**Metabolites of pig oocytes at germinal vesicle stage and after in vitro maturation to metaphase II (HILIC, negative ion mode)**

Oocytes were recovered from slaughterhouse pig ovaries. Some were denuded and frozen at once at the germinal vesicle (GV) stage. Others were first matured for 44 h in TCM-199 medium with porcine follicular fluid, cysteine, pyruvate, EGF and gonadotropins to reach metaphase II (MII), then stripped of cumulus cells. Polar metabolites of the denuded oocytes were profiled by hydrophilic interaction LC-MS in negative ion mode.

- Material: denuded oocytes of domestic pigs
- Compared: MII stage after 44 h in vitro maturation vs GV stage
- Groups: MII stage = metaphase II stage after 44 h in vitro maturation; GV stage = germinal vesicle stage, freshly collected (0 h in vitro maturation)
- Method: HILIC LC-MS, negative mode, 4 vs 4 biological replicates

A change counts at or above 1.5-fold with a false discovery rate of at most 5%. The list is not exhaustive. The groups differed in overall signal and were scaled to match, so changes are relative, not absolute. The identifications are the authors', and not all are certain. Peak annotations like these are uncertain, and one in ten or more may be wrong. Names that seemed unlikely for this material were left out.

Of 71 compounds tested, 2 were higher and none lower in “MII stage” than in “GV stage”.

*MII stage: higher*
- UDP-N-acetylglucosamine — 3.5x
- Taurine — 2.7x

Two compounds are higher in MII oocytes: UDP-N-acetylglucosamine, the end product of the hexosamine pathway and donor for glycosylation, and taurine. Because the MII oocytes spent 44 h in a follicular-fluid-supplemented medium and the GV oocytes did not, some of the difference may reflect culture conditions as well as meiotic maturation itself.